FA 20:4;O

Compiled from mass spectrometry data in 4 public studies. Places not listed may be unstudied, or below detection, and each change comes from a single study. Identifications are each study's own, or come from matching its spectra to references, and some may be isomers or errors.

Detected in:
* heart left ventricle (Homo sapiens) [1 study]
* epidermis (Mus musculus) [1 study]
* liver (Mus musculus) [1 study]
* brain (Mus musculus) [1 study]

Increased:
* high-fat diet vs control diet (17 weeks), Klb floxed mice — liver of mice — 17x (n=6)